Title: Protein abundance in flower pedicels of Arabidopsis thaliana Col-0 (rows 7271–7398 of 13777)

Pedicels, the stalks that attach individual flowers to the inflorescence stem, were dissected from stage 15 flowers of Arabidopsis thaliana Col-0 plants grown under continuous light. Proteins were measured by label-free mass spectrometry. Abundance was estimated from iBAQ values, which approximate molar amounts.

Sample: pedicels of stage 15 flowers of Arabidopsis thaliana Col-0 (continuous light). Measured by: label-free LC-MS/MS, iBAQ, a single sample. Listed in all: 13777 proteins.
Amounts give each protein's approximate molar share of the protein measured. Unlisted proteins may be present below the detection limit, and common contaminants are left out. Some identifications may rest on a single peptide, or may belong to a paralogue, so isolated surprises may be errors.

{"Rank": 7271, "Symbol": "B1L", "Protein id": "Q9M9U5", "Protein": "Protein BYPASS1-LIKE", "Share (ppm)": 5}
{"Rank": 7272, "Symbol": "UGT73B2", "Protein id": "Q94C57", "Protein": "UDP-glucosyl transferase 73B2", "Share (ppm)": 5}
{"Rank": 7273, "Symbol": "At5g56140", "Protein id": "Q9FKT4", "Protein": "KH domain-containing protein At5g56140", "Share (ppm)": 5}
{"Rank": 7274, "Symbol": "ASK21", "Protein id": "Q8LF97", "Protein": "SKP1-like protein 21", "Share (ppm)": 5}
{"Rank": 7275, "Symbol": "BRCC36B", "Protein id": "AT3G06820", "Protein": "", "Share (ppm)": 5}
{"Rank": 7276, "Symbol": "NFD2", "Protein id": "Q9FYL8", "Protein": "Protein NUCLEAR FUSION DEFECTIVE 2", "Share (ppm)": 5}
{"Rank": 7277, "Symbol": "ACBP3", "Protein id": "Q9STX1", "Protein": "Acyl-CoA-binding domain-containing protein 3", "Share (ppm)": 5}
{"Rank": 7278, "Symbol": "At5g07900", "Protein id": "AT5G07900", "Protein": "(thale cress) hypothetical protein", "Share (ppm)": 5}
{"Rank": 7279, "Symbol": "CYP90A1", "Protein id": "Q42569", "Protein": "3beta,22alpha-dihydroxysteroid 3-dehydrogenase", "Share (ppm)": 5}
{"Rank": 7280, "Symbol": "At5g06120", "Protein id": "AT5G06120", "Protein": "ARM repeat superfamily protein", "Share (ppm)": 5}
{"Rank": 7281, "Symbol": "AAP4", "Protein id": "Q9FN04", "Protein": "Amino acid permease 4", "Share (ppm)": 5}
{"Rank": 7282, "Symbol": "At2g21195", "Protein id": "AT2G21195", "Protein": "Uncharacterized protein", "Share (ppm)": 5}
{"Rank": 7283, "Symbol": "PER72", "Protein id": "Q9FJZ9", "Protein": "Peroxidase 72", "Share (ppm)": 5}
{"Rank": 7284, "Symbol": "TAA1", "Protein id": "Q9S7N2", "Protein": "L-tryptophan--pyruvate aminotransferase 1", "Share (ppm)": 5}
{"Rank": 7285, "Symbol": "At3g60480", "Protein id": "AT3G60480", "Protein": "StAR lipid transfer-like protein", "Share (ppm)": 5}
{"Rank": 7286, "Symbol": "CYCD3-2", "Protein id": "Q9FGQ7", "Protein": "Cyclin-D3-2", "Share (ppm)": 5}
{"Rank": 7287, "Symbol": "ABCB4", "Protein id": "O80725", "Protein": "ABC transporter B family member 4", "Share (ppm)": 5}
{"Rank": 7288, "Symbol": "AT4G10030", "Protein id": "AT4G10030", "Protein": "", "Share (ppm)": 5}
{"Rank": 7289, "Symbol": "SULTR4;1", "Protein id": "Q9FY46", "Protein": "Sulfate transporter 4.1, chloroplastic", "Share (ppm)": 5}
{"Rank": 7290, "Symbol": "ALPHA-ADR", "Protein id": "Q8LPL6", "Protein": "AP-2 complex subunit alpha-1", "Share (ppm)": 5}
{"Rank": 7291, "Symbol": "ELP5", "Protein id": "F4IQJ2", "Protein": "Elongator complex protein 5", "Share (ppm)": 5}
{"Rank": 7292, "Symbol": "FH7", "Protein id": "Q9XIE0", "Protein": "Formin-like protein 7", "Share (ppm)": 5}
{"Rank": 7293, "Symbol": "At3g61690", "Protein id": "AT3G61690", "Protein": "Uncharacterized protein", "Share (ppm)": 5}
{"Rank": 7294, "Symbol": "At3g53950", "Protein id": "AT3G53950", "Protein": "Aldehyde oxidase GLOX", "Share (ppm)": 5}
{"Rank": 7295, "Symbol": "At3g14090", "Protein id": "AT3G14090", "Protein": "Exocyst subunit Exo70 family protein", "Share (ppm)": 5}
{"Rank": 7296, "Symbol": "RLP57", "Protein id": "Q9FH86", "Protein": "Receptor-like protein 57", "Share (ppm)": 5}
{"Rank": 7297, "Symbol": "AOX4", "Protein id": "Q56X52", "Protein": "Ubiquinol oxidase 4, chloroplastic/chromoplastic", "Share (ppm)": 5}
{"Rank": 7298, "Symbol": "EXO84C", "Protein id": "Q9SY60", "Protein": "Exocyst complex component EXO84C", "Share (ppm)": 5}
{"Rank": 7299, "Symbol": "EXL5", "Protein id": "Q9SII5", "Protein": "Protein EXORDIUM-like 5", "Share (ppm)": 5}
{"Rank": 7300, "Symbol": "BAHD1", "Protein id": "Q9FI40", "Protein": "BAHD acyltransferase At5g47980", "Share (ppm)": 5}
{"Rank": 7301, "Symbol": "CYP95", "Protein id": "Q8RWY7", "Protein": "Peptidyl-prolyl cis-trans isomerase CYP95", "Share (ppm)": 5}
{"Rank": 7302, "Symbol": "MED19A", "Protein id": "Q9FMP0", "Protein": "Mediator of RNA polymerase II transcription subunit 19a", "Share (ppm)": 5}
{"Rank": 7303, "Symbol": "NPF5.16", "Protein id": "Q9SK96", "Protein": "Protein NRT1/ PTR FAMILY 5.16", "Share (ppm)": 5}
{"Rank": 7304, "Symbol": "At5g42250", "Protein id": "Q9FH04", "Protein": "Alcohol dehydrogenase-like 7", "Share (ppm)": 5}
{"Rank": 7305, "Symbol": "RPL12A", "Protein id": "P50883", "Protein": "Large ribosomal subunit protein uL11z", "Share (ppm)": 5}
{"Rank": 7306, "Symbol": "NBR1", "Protein id": "Q9SB64", "Protein": "Protein NBR1 homolog", "Share (ppm)": 5}
{"Rank": 7307, "Symbol": "At3g04560", "Protein id": "AT3G04560", "Protein": "F7O18.3 protein", "Share (ppm)": 5}
{"Rank": 7308, "Symbol": "SPD1", "Protein id": "F4J3R7", "Protein": "Protein SEEDLING PLASTID DEVELOPMENT 1", "Share (ppm)": 5}
{"Rank": 7309, "Symbol": "At2g33180", "Protein id": "AT2G33180", "Protein": "(thale cress) hypothetical protein", "Share (ppm)": 5}
{"Rank": 7310, "Symbol": "At5g58782", "Protein id": "Q8GY03", "Protein": "Dehydrodolichyl diphosphate synthase 4", "Share (ppm)": 5}
{"Rank": 7311, "Symbol": "At3g12590", "Protein id": "AT3G12590", "Protein": "Uncharacterized protein", "Share (ppm)": 5}
{"Rank": 7312, "Symbol": "At3g20720", "Protein id": "AT3G20720", "Protein": "Amino-terminal region of chorein", "Share (ppm)": 5}
{"Rank": 7313, "Symbol": "CPL3", "Protein id": "Q8LL04", "Protein": "RNA polymerase II C-terminal domain phosphatase-like 3", "Share (ppm)": 5}
{"Rank": 7314, "Symbol": "At5g25590", "Protein id": "AT5G25590", "Protein": "Uncharacterized protein", "Share (ppm)": 5}
{"Rank": 7315, "Symbol": "At5g49530", "Protein id": "AT5G49530", "Protein": "SIN-like family protein", "Share (ppm)": 5}
{"Rank": 7316, "Symbol": "At5g05990", "Protein id": "AT5G05990", "Protein": "AT5g05990/K18J17_19", "Share (ppm)": 4.9}
{"Rank": 7317, "Symbol": "NUP50B", "Protein id": "Q9LW88", "Protein": "Nuclear pore complex protein NUP50B", "Share (ppm)": 4.9}
{"Rank": 7318, "Symbol": "At5g25240", "Protein id": "AT5G25240", "Protein": "Stress induced protein", "Share (ppm)": 4.9}
{"Rank": 7319, "Symbol": "SMO2-2", "Protein id": "Q8VWZ8", "Protein": "Methylsterol monooxygenase 2-2", "Share (ppm)": 4.9}
{"Rank": 7320, "Symbol": "ETG1", "Protein id": "Q501D5", "Protein": "Mini-chromosome maintenance complex-binding protein", "Share (ppm)": 4.9}
{"Rank": 7321, "Symbol": "At3g19870", "Protein id": "AT3G19870", "Protein": "AP-5 complex subunit beta-like protein", "Share (ppm)": 4.9}
{"Rank": 7322, "Symbol": "SCPL46", "Protein id": "Q8VY01", "Protein": "Serine carboxypeptidase-like 46", "Share (ppm)": 4.9}
{"Rank": 7323, "Symbol": "PUB62", "Protein id": "Q6DBN5", "Protein": "U-box domain-containing protein 62", "Share (ppm)": 4.9}
{"Rank": 7324, "Symbol": "At1g05430", "Protein id": "AT1G05430", "Protein": "Uncharacterized protein At1g05430", "Share (ppm)": 4.9}
{"Rank": 7325, "Symbol": "ATEXO70E1", "Protein id": "AT3G29400", "Protein": "", "Share (ppm)": 4.9}
{"Rank": 7326, "Symbol": "MED10B", "Protein id": "F4HPA7", "Protein": "Mediator of RNA polymerase II transcription subunit 10b", "Share (ppm)": 4.9}
{"Rank": 7327, "Symbol": "SUS5", "Protein id": "F4K5W8", "Protein": "Sucrose synthase 5", "Share (ppm)": 4.9}
{"Rank": 7328, "Symbol": "BG5", "Protein id": "O49353", "Protein": "Probable glucan endo-1,3-beta-glucosidase BG5", "Share (ppm)": 4.9}
{"Rank": 7329, "Symbol": "At5g44860", "Protein id": "AT5G44860", "Protein": "(thale cress) hypothetical protein", "Share (ppm)": 4.9}
{"Rank": 7330, "Symbol": "At1g75420", "Protein id": "AT1G75420", "Protein": "UDP-Glycosyltransferase superfamily protein", "Share (ppm)": 4.9}
{"Rank": 7331, "Symbol": "ETFQO", "Protein id": "O22854", "Protein": "Electron transfer flavoprotein-ubiquinone oxidoreductase, mitochondrial", "Share (ppm)": 4.9}
{"Rank": 7332, "Symbol": "ABF2", "Protein id": "Q9M7Q4", "Protein": "ABSCISIC ACID-INSENSITIVE 5-like protein 5", "Share (ppm)": 4.9}
{"Rank": 7333, "Symbol": "EX2", "Protein id": "Q94AT5", "Protein": "Protein EXECUTER 2, chloroplastic", "Share (ppm)": 4.9}
{"Rank": 7334, "Symbol": "AtbZIP52", "Protein id": "AT1G06850", "Protein": "", "Share (ppm)": 4.9}
{"Rank": 7335, "Symbol": "VPS35B", "Protein id": "F4I0P8", "Protein": "Vacuolar protein sorting-associated protein 35B", "Share (ppm)": 4.9}
{"Rank": 7336, "Symbol": "BZIP68", "Protein id": "Q84LG2", "Protein": "bZIP transcription factor 68", "Share (ppm)": 4.9}
{"Rank": 7337, "Symbol": "At1g56420", "Protein id": "AT1G56420", "Protein": "(thale cress) hypothetical protein", "Share (ppm)": 4.9}
{"Rank": 7338, "Symbol": "HINT3", "Protein id": "F4K1R2", "Protein": "Adenylylsulfatase HINT3", "Share (ppm)": 4.9}
{"Rank": 7339, "Symbol": "RBP47C'", "Protein id": "Q9SX80", "Protein": "Polyadenylate-binding protein RBP47C'", "Share (ppm)": 4.9}
{"Rank": 7340, "Symbol": "At1g08170", "Protein id": "Q9SGE3", "Protein": "Histone H2B.2", "Share (ppm)": 4.9}
{"Rank": 7341, "Symbol": "FLY1", "Protein id": "Q5PP23", "Protein": "Transmembrane E3 ubiquitin-protein ligase FLY1", "Share (ppm)": 4.9}
{"Rank": 7342, "Symbol": "RH29", "Protein id": "O49289", "Protein": "Putative DEAD-box ATP-dependent RNA helicase 29", "Share (ppm)": 4.9}
{"Rank": 7343, "Symbol": "PHO1-H5", "Protein id": "Q6R8G5", "Protein": "Phosphate transporter PHO1 homolog 5", "Share (ppm)": 4.9}
{"Rank": 7344, "Symbol": "At3g08890", "Protein id": "AT3G08890", "Protein": "DUF538 family protein", "Share (ppm)": 4.9}
{"Rank": 7345, "Symbol": "MED20A", "Protein id": "Q6NPF4", "Protein": "Mediator of RNA polymerase II transcription subunit 20a", "Share (ppm)": 4.9}
{"Rank": 7346, "Symbol": "TPS10", "Protein id": "O80738", "Protein": "Probable alpha,alpha-trehalose-phosphate synthase [UDP-forming] 10", "Share (ppm)": 4.9}
{"Rank": 7347, "Symbol": "DET2", "Protein id": "Q38944", "Protein": "Steroid 5-alpha-reductase DET2", "Share (ppm)": 4.9}
{"Rank": 7348, "Symbol": "At3g03040", "Protein id": "Q9LDJ9", "Protein": "F-box protein At3g03040", "Share (ppm)": 4.9}
{"Rank": 7349, "Symbol": "At4g33100", "Protein id": "Q9SMZ9", "Protein": "Uncharacterized protein At4g33100", "Share (ppm)": 4.9}
{"Rank": 7350, "Symbol": "AGD2", "Protein id": "Q84M96", "Protein": "Probable aldo-keto reductase 2", "Share (ppm)": 4.9}
{"Rank": 7351, "Symbol": "EXLB1", "Protein id": "O23547", "Protein": "Expansin-like B1", "Share (ppm)": 4.9}
{"Rank": 7352, "Symbol": "LPXC5", "Protein id": "AT1G25210", "Protein": "", "Share (ppm)": 4.9}
{"Rank": 7353, "Symbol": "BZR2", "Protein id": "Q9LN63", "Protein": "Protein BRASSINAZOLE-RESISTANT 2", "Share (ppm)": 4.9}
{"Rank": 7354, "Symbol": "At1g27150", "Protein id": "AT1G27150", "Protein": "T7N9.21", "Share (ppm)": 4.9}
{"Rank": 7355, "Symbol": "AT4G15820", "Protein id": "AT4G15820", "Protein": "", "Share (ppm)": 4.9}
{"Rank": 7356, "Symbol": "ATI2", "Protein id": "Q8VY98", "Protein": "ATG8-interacting protein 2", "Share (ppm)": 4.9}
{"Rank": 7357, "Symbol": "At1g12930", "Protein id": "AT1G12930", "Protein": "Exportin-1/Importin-beta-like domain-containing protein", "Share (ppm)": 4.9}
{"Rank": 7358, "Symbol": "At3g54826", "Protein id": "AT3G54826", "Protein": "DNL-type domain-containing protein", "Share (ppm)": 4.8}
{"Rank": 7359, "Symbol": "At2g44260", "Protein id": "AT2G44260", "Protein": "DUF946 family protein (DUF946)", "Share (ppm)": 4.8}
{"Rank": 7360, "Symbol": "JOX4", "Protein id": "O80449", "Protein": "Jasmonate-induced oxygenase 4", "Share (ppm)": 4.8}
{"Rank": 7361, "Symbol": "IRX9H", "Protein id": "Q9SXC4", "Protein": "Probable beta-1,4-xylosyltransferase IRX9H", "Share (ppm)": 4.8}
{"Rank": 7362, "Symbol": "PRE1", "Protein id": "Q9FLE9", "Protein": "Transcription factor PRE1", "Share (ppm)": 4.8}
{"Rank": 7363, "Symbol": "SPL1", "Protein id": "Q9SMX9", "Protein": "Squamosa promoter-binding-like protein 1", "Share (ppm)": 4.8}
{"Rank": 7364, "Symbol": "At5g57270", "Protein id": "AT5G57270", "Protein": "Core-2/I-branching beta-1,6-N-acetylglucosaminyltransferase family protein", "Share (ppm)": 4.8}
{"Rank": 7365, "Symbol": "XBAT35", "Protein id": "Q4FE47", "Protein": "Putative E3 ubiquitin-protein ligase XBAT35", "Share (ppm)": 4.8}
{"Rank": 7366, "Symbol": "At3g08947", "Protein id": "AT3G08947", "Protein": "ARM repeat superfamily protein", "Share (ppm)": 4.8}
{"Rank": 7367, "Symbol": "APC7", "Protein id": "Q8VY89", "Protein": "Anaphase-promoting complex subunit 7", "Share (ppm)": 4.8}
{"Rank": 7368, "Symbol": "JMJ21", "Protein id": "Q9M9E8", "Protein": "Lysine-specific demethylase JMJ21", "Share (ppm)": 4.8}
{"Rank": 7369, "Symbol": "At4g28820", "Protein id": "AT4G28820", "Protein": "At4g28820", "Share (ppm)": 4.8}
{"Rank": 7370, "Symbol": "LECRK55", "Protein id": "Q96285", "Protein": "L-type lectin-domain containing receptor kinase V.5", "Share (ppm)": 4.8}
{"Rank": 7371, "Symbol": "CYP89A2", "Protein id": "Q42602", "Protein": "Cytochrome P450 89A2", "Share (ppm)": 4.8}
{"Rank": 7372, "Symbol": "At3g54570", "Protein id": "AT3G54570", "Protein": "(thale cress) hypothetical protein", "Share (ppm)": 4.8}
{"Rank": 7373, "Symbol": "PILS3", "Protein id": "Q9C9K5", "Protein": "Protein PIN-LIKES 3", "Share (ppm)": 4.8}
{"Rank": 7374, "Symbol": "At1g14170", "Protein id": "AT1G14170", "Protein": "F7A19.25 protein", "Share (ppm)": 4.8}
{"Rank": 7375, "Symbol": "At3g02220", "Protein id": "AT3G02220", "Protein": "Small acidic-like protein", "Share (ppm)": 4.8}
{"Rank": 7376, "Symbol": "GLCAT14B", "Protein id": "Q9LFQ0", "Protein": "Beta-glucuronosyltransferase GlcAT14B", "Share (ppm)": 4.8}
{"Rank": 7377, "Symbol": "At3g58470", "Protein id": "AT3G58470", "Protein": "Protein-lysine N-methyltransferase At3g58470", "Share (ppm)": 4.8}
{"Rank": 7378, "Symbol": "At5g66950", "Protein id": "AT5G66950", "Protein": "Uncharacterized protein At5g66950", "Share (ppm)": 4.8}
{"Rank": 7379, "Symbol": "At1g29220", "Protein id": "AT1G29220", "Protein": "Transcriptional regulator family protein", "Share (ppm)": 4.8}
{"Rank": 7380, "Symbol": "ANTR4", "Protein id": "Q66GI9", "Protein": "Probable anion transporter 4, chloroplastic", "Share (ppm)": 4.8}
{"Rank": 7381, "Symbol": "AT5G62030", "Protein id": "AT5G62030", "Protein": "", "Share (ppm)": 4.8}
{"Rank": 7382, "Symbol": "SKIP1", "Protein id": "Q9FDX1", "Protein": "F-box protein SKIP1", "Share (ppm)": 4.8}
{"Rank": 7383, "Symbol": "FH14", "Protein id": "Q9C6S1", "Protein": "Formin-like protein 14", "Share (ppm)": 4.8}
{"Rank": 7384, "Symbol": "MED27", "Protein id": "Q8RWM3", "Protein": "Mediator of RNA polymerase II transcription subunit 27", "Share (ppm)": 4.8}
{"Rank": 7385, "Symbol": "TIFY3B", "Protein id": "Q9C5K8", "Protein": "Protein TIFY 3B", "Share (ppm)": 4.8}
{"Rank": 7386, "Symbol": "AAE18", "Protein id": "Q84P17", "Protein": "Probable acyl-activating enzyme 18, peroxisomal", "Share (ppm)": 4.8}
{"Rank": 7387, "Symbol": "RER1", "Protein id": "Q9FGP9", "Protein": "Protein RETICULATA-RELATED 1, chloroplastic", "Share (ppm)": 4.8}
{"Rank": 7388, "Symbol": "BAGP1", "Protein id": "Q8W4D4", "Protein": "BAG-associated GRAM protein 1", "Share (ppm)": 4.8}
{"Rank": 7389, "Symbol": "At4g31860", "Protein id": "Q9SZ53", "Protein": "Probable protein phosphatase 2C 60", "Share (ppm)": 4.8}
{"Rank": 7390, "Symbol": "At3g58760", "Protein id": "AT3G58760", "Protein": "Integrin-linked protein kinase family", "Share (ppm)": 4.8}
{"Rank": 7391, "Symbol": "TOL4", "Protein id": "Q6NQK0", "Protein": "TOM1-like protein 4", "Share (ppm)": 4.8}
{"Rank": 7392, "Symbol": "At3g05940", "Protein id": "AT3G05940", "Protein": "At3g05940", "Share (ppm)": 4.8}
{"Rank": 7393, "Symbol": "At3g52260", "Protein id": "Q5M721", "Protein": "RNA pseudouridine synthase 5", "Share (ppm)": 4.8}
{"Rank": 7394, "Symbol": "VPS25", "Protein id": "Q8VZC9", "Protein": "Vacuolar protein sorting-associated protein 25", "Share (ppm)": 4.8}
{"Rank": 7395, "Symbol": "At1g24267", "Protein id": "AT1G24267", "Protein": "BZIP transcription factor, putative (DUF1664)", "Share (ppm)": 4.8}
{"Rank": 7396, "Symbol": "At2g44070", "Protein id": "AT2G44070", "Protein": "Translation initiation factor eIF2B subunit delta", "Share (ppm)": 4.8}
{"Rank": 7397, "Symbol": "4CLL8", "Protein id": "Q84P26", "Protein": "4-coumarate--CoA ligase-like 8", "Share (ppm)": 4.8}
{"Rank": 7398, "Symbol": "VPS28-1", "Protein id": "O65421", "Protein": "Vacuolar protein sorting-associated protein 28 homolog 1", "Share (ppm)": 4.8}